**Lipids of human Jurkat T-cell acute lymphoblastic leukemia cells (negative-ion lipidomics)**

Jurkat is a widely used T-cell acute lymphoblastic leukemia line that is not infected with HTLV-1, and here it is a comparison for adult T-cell leukemia. Whole washed cells were extracted with methyl tert-butyl ether/methanol and analysed by reverse-phase LC-MS in negative-ion mode.

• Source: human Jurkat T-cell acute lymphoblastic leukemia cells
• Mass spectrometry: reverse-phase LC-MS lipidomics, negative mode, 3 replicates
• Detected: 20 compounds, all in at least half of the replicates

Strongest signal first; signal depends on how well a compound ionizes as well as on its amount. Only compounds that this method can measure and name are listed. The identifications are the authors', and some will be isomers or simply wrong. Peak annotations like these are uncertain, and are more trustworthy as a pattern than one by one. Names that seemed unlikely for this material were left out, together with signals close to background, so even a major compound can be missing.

PI 18:1_20:4; PE 18:0_18:1; PE 18:0_18:2; PE 16:0_18:1; Cer 18:1;O2/24:0; PE 18:1_22:6; GM3 18:1;O2/16:0; CL 16:0_16:0_18:1_18:2; CL 16:0_18:0_18:1_18:2; Cer 18:1;O2/22:0; LPE 18:1; PS 18:1_18:1.
GM3 18:1;O2/24:1; Cer 18:1;O2/14:0; FA 22:4; LPE P-16:0; UDP-N-acetylglucosamine; Cer 18:1;O2/20:0; CL 18:0_18:1_18:2_20:4; LPC 20:4.

An arachidonate-containing phosphatidylinositol, PI 18:1_20:4, has the strongest signal, ahead of the main phosphatidylethanolamines. The ganglioside GM3 18:1;O2/16:0 ranks high, alongside ceramides and cardiolipins. In negative mode, choline lipids such as lysophosphatidylcholines respond weakly, so the low placement of LPC 20:4 reflects detection as much as content.